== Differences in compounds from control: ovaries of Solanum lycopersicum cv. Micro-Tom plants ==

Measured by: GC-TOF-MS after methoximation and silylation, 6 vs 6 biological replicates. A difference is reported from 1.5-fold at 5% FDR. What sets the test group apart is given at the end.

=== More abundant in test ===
- Trehalose: 850-fold, 6/6 agree
- Homoserine: 27-fold, 6/6 agree
- Glucuronic acid: 9.8-fold, 6/6 agree
- Glycine: 8.4-fold, 6/6 agree
- Glutaric acid: 6.5-fold, 6/6 agree
- GABA: 5.9-fold, 6/6 agree
- Xylose: 4.9-fold, 6/6 agree
- Shikimic acid: 4.5-fold, 6/6 agree
- 3-Amino-2-piperidone: 4.2-fold, 6/6 agree
- Leucine: 3.7-fold, 6/6 agree
- Cysteine: 3-fold, 6/6 agree
- Ornithine: 2.7-fold, 5/6 agree
- beta-Alanine: 2.6-fold, 6/6 agree
- Proline: 2.5-fold, 6/6 agree
- Glucose: 2.4-fold, 6/6 agree
- Threonic acid: 2.4-fold, 6/6 agree
- Alanine: 2.1-fold, 6/6 agree
- Dihydrouracil: 2-fold, 6/6 agree
- 2-Oxoglutaric acid: 1.8-fold, 6/6 agree
- Citric acid: 1.8-fold, 5/6 agree
- Allantoin: 1.8-fold, 6/6 agree
- Caffeic acid: 1.7-fold, 5/6 agree
- Serine: 1.6-fold, 6/6 agree
- Histidine: 1.5-fold, 5/6 agree
- Isoleucine: 1.5-fold, 6/6 agree

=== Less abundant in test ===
- Sinapic acid: 240-fold, 5/5 agree
- Stigmasterol: 13-fold, 6/6 agree
- Raffinose: 13-fold, 6/6 agree
- Galactinol: 6.8-fold, 6/6 agree
- alpha-Tocopherol: 3.8-fold, 6/6 agree
- beta-Sitosterol: 3.7-fold, 6/6 agree
- Asparagine: 3.4-fold, 6/6 agree
- Nicotinic acid: 3.4-fold, 6/6 agree
- Phenylalanine: 3.2-fold, 6/6 agree
- 3-Cyanoalanine: 2.9-fold, 6/6 agree
- Arabinose: 2.5-fold, 6/6 agree
- Phosphate: 2.4-fold, 6/6 agree
- Serotonin: 2.3-fold, 6/6 agree
- Tryptophan: 2-fold, 6/6 agree
- Glucaric acid: 1.8-fold, 6/6 agree
- Tyrosine: 1.5-fold, 6/6 agree
- alpha-Linolenic acid: 1.5-fold, 6/6 agree
- Aconitic acid: 1.5-fold, 6/6 agree

The two groups: procera mutant vs wild type, unpollinated, 2 days after anthesis. Unpollinated ovaries were collected two days after anthesis from wild-type Micro-Tom tomato and from the procera mutant. Without functional DELLA, the repressor of gibberellin signalling, procera ovaries start to grow into fruit without pollination. Unpollinated wild-type ovaries stay arrested. The comparison therefore contrasts gibberellin-driven fruit set with an arrested ovary.

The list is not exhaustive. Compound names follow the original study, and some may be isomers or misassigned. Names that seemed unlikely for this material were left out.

Mutant ovaries carry more trehalose, glucuronic acid, glycine, GABA, xylose, glucose and several other amino acids. They carry less raffinose, galactinol, stigmasterol, beta-sitosterol, alpha-tocopherol and sinapic acid. The pattern largely mirrors what pollination does in wild-type ovaries.